Homocitric acid

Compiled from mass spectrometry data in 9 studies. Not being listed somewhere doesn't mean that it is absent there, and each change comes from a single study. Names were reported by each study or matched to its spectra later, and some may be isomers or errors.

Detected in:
urine (Homo sapiens): 3 studies
cultured cells (Saccharomyces cerevisiae): 2 studies
cultured cells (Komagataella phaffii): 1 study
fruiting body (Pleurotus geesteranus): 1 study
leaf (Vitis vinifera): 1 study

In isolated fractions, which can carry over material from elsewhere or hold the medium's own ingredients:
cultured cells, culture medium (Rhizopus microsporus): 1 study